Small molecules across intact skin, acute wounds and chronic venous ulcers in older adults

Lower-leg skin of healthy volunteers over 60 was sampled intact, then at the wound edge 1 and 7 days after a 4-mm punch wound. Wound-edge biopsies were also taken once from separate older patients with venous leg ulcers unhealed for more than three months. Each wound-edge biopsy is roughly half intact skin and half wound bed.

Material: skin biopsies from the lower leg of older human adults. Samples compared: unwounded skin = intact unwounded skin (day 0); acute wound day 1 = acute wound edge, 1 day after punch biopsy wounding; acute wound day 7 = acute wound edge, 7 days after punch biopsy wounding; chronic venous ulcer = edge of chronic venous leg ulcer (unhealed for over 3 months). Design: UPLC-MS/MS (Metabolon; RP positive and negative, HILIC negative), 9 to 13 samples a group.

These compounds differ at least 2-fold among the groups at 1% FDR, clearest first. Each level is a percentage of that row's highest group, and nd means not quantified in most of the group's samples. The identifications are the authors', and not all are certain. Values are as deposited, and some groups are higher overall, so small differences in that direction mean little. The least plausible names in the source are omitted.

| Name | unwounded skin | acute wound day 1 | acute wound day 7 | chronic venous ulcer |
| --- | --- | --- | --- | --- |
| Quinolinic acid | <1 | 1 | 6 | 100 |
| LacCer 18:1;O2/16:0 | 2 | 100 | 50 | 72 |
| Uracil | 5 | 14 | 41 | 100 |
| Kynurenine | 8 | 5 | 21 | 100 |
| beta-Citrylglutamic acid | 2 | 5 | 17 | 100 |
| FA 22:2 | 9 | 14 | 100 | 90 |
| Cytidine | 100 | 5 | 20 | 51 |
| FA 20:1 | 9 | 12 | 100 | 46 |
| C-Glycosyltryptophan | 16 | 12 | 29 | 100 |
| Oleic acid or Vaccenic acid | 6 | 8 | 100 | 19 |
| CAR 18:1 | 11 | 17 | 86 | 100 |
| 3-Amino-2-piperidone | 100 | 25 | 28 | 2 |
| FA 22:1 | 13 | 13 | 100 | 66 |
| Cer 18:0;O2/16:0 | 6 | 17 | 61 | 100 |
| CAR 16:0 | 11 | 16 | 79 | 100 |
| Stearoyl ethanolamide | 11 | 6 | 100 | 87 |
| CAR 16:1 (tentative) | 11 | 12 | 89 | 100 |
| Orotic acid | 10 | 33 | 30 | 100 |
| cis-Urocanic acid | 100 | 36 | 33 | 3 |
| Methyl phosphate | 18 | 15 | 36 | 100 |
| Galactosylhydroxylysine | 22 | 10 | 21 | 100 |
| EPA | 11 | 13 | 100 | 71 |
| N-Acetylglucosaminylasparagine | 16 | 17 | 36 | 100 |
| CAR 14:0 | 12 | 13 | 60 | 100 |
| CAR 14:1 (tentative) | 8 | 12 | 100 | 93 |
| Palmitoleic acid | 8 | 12 | 100 | 20 |
| CMP | 14 | 17 | 45 | 100 |
| FA 18:3 | 10 | 18 | 100 | 31 |
| Heme | 9 | 100 | 87 | 23 |
| Urocanic acid | 100 | 43 | 49 | 4 |
| Phosphocreatine | 29 | 10 | 26 | 100 |
| N1-Acetylspermidine | 11 | 36 | 36 | 100 |
| NMN | 100 | 13 | 11 | 6 |
| 5-Hydroxylysine | 15 | 14 | 26 | 100 |
| gamma-Glu-His | 100 | 21 | 14 | 5 |
| FA 12:1 | 6 | 11 | 100 | 19 |
| CAR 6:0 | 17 | 17 | 100 | 66 |
| FA 14:2 (tentative) | 15 | 12 | 100 | 35 |
| Palmitoylethanolamide | 16 | 10 | 100 | 77 |
| 3-Hydroxy-3-methylglutaric acid | 20 | 17 | 42 | 100 |
| N-Acetylglutamic acid | 15 | 21 | 31 | 100 |
| Gluconic acid | 6 | 26 | 100 | 32 |
| FA 19:1 | 15 | 17 | 100 | 37 |
| Lyxonic acid | 16 | 14 | 27 | 100 |
| CAR 18:0 | 13 | 16 | 38 | 100 |
| CAR 3:0 | 17 | 18 | 20 | 100 |
| GMP | 5 | 17 | 18 | 100 |
| gamma-Glu-Glu | 15 | 20 | 32 | 100 |
| FA 22:5 | 13 | 19 | 78 | 100 |
| AMP | 8 | 27 | 45 | 100 |
| PC 18:1_22:6 (tentative) | 22 | 19 | 38 | 100 |
| 3-Hydroxydodecanoic acid | 16 | 18 | 100 | 38 |
| LPI 20:4 (tentative) | 21 | 20 | 66 | 100 |
| N-Acetylmethionine sulfoxide | 12 | 25 | 37 | 100 |
| CAR 12:0 | 17 | 19 | 77 | 100 |
| Glycerophosphoinositol (tentative) | 26 | 21 | 39 | 100 |
| N-Oleoyl taurine | 9 | 29 | 100 | 45 |
| CAR 17:0 (tentative) | 22 | 16 | 76 | 100 |
| Putrescine | 15 | 27 | 36 | 100 |
| Pyroglutamic acid | 100 | 43 | 33 | 7 |
| LPI 18:0 | 30 | 22 | 35 | 100 |
| N-Acetylarginine | 44 | 11 | 42 | 100 |
| Spermidine | 14 | 22 | 39 | 100 |
| Pro-Hyp | 18 | 11 | 27 | 100 |
| 3'-AMP | 8 | 15 | 62 | 100 |
| 1-Methylnicotinamide | 21 | 36 | 72 | 100 |
| Linoleic acid | 17 | 16 | 100 | 39 |
| Deoxycarnitine | 26 | 23 | 25 | 100 |
| Docosahexaenoic acid | 21 | 18 | 97 | 100 |
| FA 14:1 | 13 | 16 | 100 | 13 |
| N-Acetylmethionine | 19 | 30 | 42 | 100 |
| HexCer 18:1;O2/16:0 | 18 | 29 | 65 | 100 |
| gamma-Glu-Cit (tentative) | 100 | 31 | 17 | 9 |
| Nicotinamide riboside | 100 | 38 | 38 | 4 |
| gamma-Glu-Ser | 100 | 19 | 21 | 17 |
| Orotidine | 18 | 51 | 55 | 100 |
| PC 14:0_20:4 (tentative) | 24 | 23 | 32 | 100 |
| MG 20:3 | 15 | 12 | 28 | 100 |
| Glutamic acid | 31 | 27 | 42 | 100 |
| FAD | 18 | 21 | 32 | 100 |
| Glyceric acid | 34 | 18 | 39 | 100 |
| N6-Acetyllysine | 18 | 49 | 28 | 100 |
| CAR 4:0;OH | 14 | 18 | 37 | 100 |
| FA 20:3 | 19 | 17 | 100 | 82 |
| MG 18:1 | 17 | 25 | 68 | 100 |
| Glucuronic acid | 22 | 21 | 40 | 100 |
| Mead acid | 17 | 15 | 100 | 88 |
| LPG 18:2 (tentative) | 27 | 19 | 46 | 100 |
| Phosphoethanolamine | 43 | 24 | 45 | 100 |
| N-Palmitoylglycine | 100 | 35 | 29 | 14 |
| PC 18:2_20:4 (tentative) | 29 | 25 | 46 | 100 |
| Val-Gln | 17 | 28 | 30 | 100 |
| CAR 18:2 (tentative) | 33 | 16 | 74 | 100 |
| N-Acetylthreonine | 25 | 23 | 36 | 100 |
| Cer 18:1;O2/16:0 | 22 | 29 | 68 | 100 |
| Oleoyl ethanolamide | 21 | 8 | 100 | 50 |
| PC 18:0_20:4 | 44 | 25 | 32 | 100 |
| DG 16:1_18:2 (tentative) | 13 | 26 | 100 | 18 |
| Cer 32:1;O2 (tentative) | 25 | 31 | 71 | 100 |
| N-Acetylaspartic acid | 35 | 21 | 27 | 100 |
| Glycerophosphoglycerol | 26 | 21 | 37 | 100 |
| 2-Hydroxyglutaric acid | 24 | 43 | 55 | 100 |
| gamma-Glu-Met | 31 | 17 | 15 | 100 |
| gamma-Glu-Val | 100 | 17 | 20 | 20 |
| gamma-Glu-Thr | 100 | 17 | 17 | 15 |
| Deoxyinosine | 21 | 20 | 54 | 100 |
| gamma-Glu-Gly | 100 | 17 | 16 | 18 |
| Arachidonic acid | 25 | 17 | 88 | 100 |
| 4-Hydroxyphenylpyruvic acid | 15 | 12 | 22 | 100 |
| FA 17:1 | 25 | 25 | 100 | 37 |
| N-Acetylputrescine | 22 | 22 | 39 | 100 |
| gamma-Glu-Ile (tentative) | 100 | 19 | 25 | 22 |
| 3-Hydroxydecanoic acid | 21 | 22 | 100 | 46 |
| CAR 12:1 | 17 | 18 | 100 | 95 |
| FA 16:2 | 29 | 24 | 100 | 41 |
| Guanosine | 52 | 20 | 33 | 100 |
| PC 18:0_22:6 | 29 | 23 | 38 | 100 |
| Palmitoleoyl ethanolamide (tentative) | 18 | 16 | 100 | 51 |
| Glutamic acid 5-methyl ester | 16 | 15 | 37 | 100 |
| Malic acid | 31 | 35 | 77 | 100 |
| myo-Inositol | 54 | 22 | 21 | 100 |
| Argininosuccinic acid | 23 | 28 | 60 | 100 |
| Fumaric acid | 29 | 29 | 60 | 100 |
| gamma-Glu-Phe | 100 | 29 | 38 | 70 |
| LPG 18:1 (tentative) | 32 | 31 | 87 | 100 |
| UMP | 16 | 16 | 48 | 100 |
| N-Stearoylserine (tentative) | 100 | 38 | 28 | 21 |
| CAR 20:4 | 18 | 23 | 72 | 100 |
| MG 16:1 (tentative) | 14 | 21 | 79 | 100 |
| Kynurenic acid | 19 | 17 | 43 | 100 |
| Serine | 100 | 45 | 35 | 19 |
| PC 16:0_22:6 | 30 | 38 | 55 | 100 |
| Gulonic acid (tentative) | 26 | 34 | 65 | 100 |
| N-Acetyltaurine | 16 | 27 | 57 | 100 |
| Citrulline | 100 | 46 | 45 | 19 |
| 3-Methylcytidine | 49 | 21 | 42 | 100 |
| PC 14:0_16:0 | 31 | 36 | 45 | 100 |
| N2,N2-Dimethylguanosine | 49 | 24 | 45 | 100 |
| Glycerol 3-phosphate | 70 | 51 | 100 | 17 |
| Linoleoyl ethanolamide | 49 | 14 | 100 | 32 |
| PC 16:0_18:0 | 26 | 32 | 44 | 100 |
| gamma-Glu-Tyr | 100 | 25 | 31 | 46 |
| 3-Aminoisobutyric acid | 47 | 19 | 70 | 100 |
| Biliverdin | 27 | 16 | 100 | 85 |
| MG 18:2 | 17 | 17 | 36 | 100 |
| Sedoheptulose | 34 | 19 | 27 | 100 |
| Cysteine-glutathione disulfide | 100 | 21 | 34 | 60 |
| Inosine | 73 | 32 | 42 | 100 |
| LPI 18:1 | 32 | 38 | 79 | 100 |
| Nonadecanoic acid | 30 | 30 | 100 | 81 |
| CDP-ethanolamine | 26 | 24 | 63 | 100 |
| gamma-Glu-Leu | 100 | 32 | 38 | 72 |
| Methyl glucopyranoside | 26 | 38 | 77 | 100 |
| N-Oleoyl serine | 100 | 36 | 46 | 22 |
| Histamine | 47 | 22 | 16 | 100 |
| Pro-Gly | 100 | 34 | 18 | 14 |
| CAR 10:0 | 22 | 30 | 100 | 95 |
| Dihydroxyacetone phosphate | 24 | 58 | 61 | 100 |
| Val-Gly | 100 | 35 | 28 | 62 |
| gamma-Glu-Gln | 31 | 31 | 24 | 100 |
| CAR 8:0 | 49 | 31 | 100 | 98 |
| 15-HETE | 23 | 13 | 100 | 65 |
| 2-Oxoglutaric acid | 35 | 56 | 79 | 100 |
| FA 16:3 | 33 | 25 | 100 | 42 |
| 2-Aminoadipic acid | 30 | 23 | 31 | 100 |
| Retinol | 100 | 23 | 28 | 53 |
| o-Tyrosine | 44 | 23 | 36 | 100 |
| DG 18:2_18:2 (tentative) | 26 | 22 | 100 | 63 |
| PE 16:0_22:6 (tentative) | 30 | 37 | 50 | 100 |
| Ornithine | 100 | 45 | 40 | 26 |
| Tyr-Gly | 100 | 30 | 42 | 76 |
| PE P-16:0/18:2 (tentative) | 100 | 70 | 84 | 30 |
| Palmitic acid | 43 | 38 | 100 | 64 |
| Gly-Ile | 100 | 28 | 38 | 30 |
| 1-Carboxyethylleucine | 33 | 21 | 55 | 100 |
| Leu-Gly | 100 | 45 | 28 | 40 |
| Formiminoglutamic acid | 29 | 27 | 22 | 100 |
| Tiglylcarnitine | 28 | 36 | 31 | 100 |
| LPC 24:0 | 100 | 62 | 66 | 26 |
| 2',3'-Cyclic GMP | 100 | 57 | 51 | 23 |
| Ile-Gly | 100 | 39 | 37 | 43 |
| Phe-Gly | 100 | 30 | 38 | 65 |
| Cystine | 100 | 15 | 31 | 57 |
| PE 16:0_16:0 (tentative) | 33 | 60 | 100 | 61 |
| Octadecenedioic acid | 29 | 26 | 100 | 30 |
| N6,N6,N6-Trimethyllysine | 36 | 46 | 35 | 100 |
| PC P-16:0/20:4 (tentative) | 100 | 59 | 49 | 94 |
| Maltose | 29 | 91 | 100 | 76 |
| Gly-Val | 100 | 53 | 32 | 47 |
| Cer 18:1;O2/18:0 (tentative) | 27 | 42 | 66 | 100 |
| Histidine | 100 | 56 | 46 | 35 |
| Mannonic acid (tentative) | 29 | 100 | 55 | 66 |
| Glycine | 100 | 45 | 43 | 45 |
| Phenyllactic acid | 36 | 23 | 100 | 78 |
| N-Palmitoyl serine | 100 | 43 | 41 | 35 |
| Threonine | 100 | 48 | 42 | 50 |
| 13-HODE or 9-HODE | 56 | 26 | 100 | 42 |
| 3-Phosphoglyceric acid | 32 | 62 | 100 | 55 |
| Adenine | 100 | 33 | 47 | 78 |
| Glycerophosphocholine | 100 | 45 | 73 | 72 |
| 12-HETE | 28 | 48 | 100 | 84 |
| Tryptophan | 100 | 45 | 49 | 41 |
| N-Acetylserine | 100 | 46 | 47 | 40 |
| 5'-Methylthioadenosine | 36 | 42 | 93 | 100 |
| 4-Guanidinobutanoic acid | 30 | 56 | 48 | 100 |
| Cholest-4-en-3-one | 81 | 100 | 89 | 31 |
| 2-Hydroxybehenic acid | 100 | 53 | 68 | 29 |
| N-Monomethylarginine | 71 | 36 | 35 | 100 |
| Myristic acid | 50 | 46 | 100 | 55 |
| Gly-Leu | 83 | 38 | 43 | 100 |
| PE 18:2_18:2 (tentative) | 98 | 57 | 100 | 39 |
| MG 16:0 | 37 | 24 | 54 | 100 |
| 2'-O-Methylcytidine | 100 | 36 | 48 | 81 |
| Pi-Methylimidazoleacetic acid | 32 | 32 | 37 | 100 |
| 7alpha-Hydroxy-3-oxo-4-cholestenoic acid | 100 | 39 | 56 | 96 |
| Glucose | 100 | 84 | 40 | 61 |
| Trimethylamine N-oxide | 49 | 19 | 23 | 100 |
| SM 18:1;O2/16:0;O | 100 | 46 | 63 | 43 |
| 1-Carboxyethylvaline | 100 | 31 | 52 | 57 |
| LPE P-18:1 (tentative) | 90 | 45 | 100 | 46 |
| LPC 20:4 (tentative) | 100 | 38 | 57 | 71 |
| LPC P-16:0 (tentative) | 100 | 42 | 74 | 64 |
| Succinic acid | 100 | 46 | 83 | 69 |
| 2-Hydroxystearic acid | 100 | 44 | 61 | 56 |
| 2-Hydroxyeicosanoic acid (tentative) | 100 | 50 | 52 | 41 |
| LPE 18:2 (tentative) | 100 | 66 | 82 | 41 |
| 1-Carboxyethylisoleucine | 100 | 34 | 48 | 49 |
| SM 31:1;O2 (tentative) | 100 | 46 | 56 | 66 |
| Glycerol | 100 | 29 | 42 | 34 |
| Acetylglycine | 100 | 61 | 66 | 40 |
| Cytidine 2',3'-cyclic phosphate | 100 | 45 | 61 | 41 |
| LPE P-18:0 (tentative) | 50 | 42 | 100 | 55 |
| Succinylcarnitine | 43 | 100 | 78 | 59 |
| SM 39:1;O2 (tentative) | 79 | 83 | 100 | 43 |
| SPH 17:1;O2 | 100 | 43 | 64 | 46 |
| SPB 16:0;O2 (tentative) | 100 | 48 | 64 | 41 |
| Val-Leu | 38 | 65 | 76 | 100 |
| 3-Ureidopropionic acid | 100 | 44 | 49 | 79 |
| N-Acetylcitrulline | 70 | 64 | 44 | 100 |
| 2',3'-Cyclic UMP | 100 | 47 | 63 | 70 |
| Cytidylylcytidine (tentative) | 79 | 46 | 100 | 56 |
| Epiandrosterone sulfate | 77 | 60 | 100 | 46 |

Urocanic acid, cis-urocanic acid, pyroglutamic acid, serine and citrulline peak in intact skin and are lowest in ulcers, in line with loss of the outer epidermis in open wounds. Heme peaks at day 1, reflecting blood in the fresh wound, while free fatty acids and long-chain acylcarnitines peak at day 7 or in ulcers. The ulcers come from different patients, who received various treatments, than the acute wounds.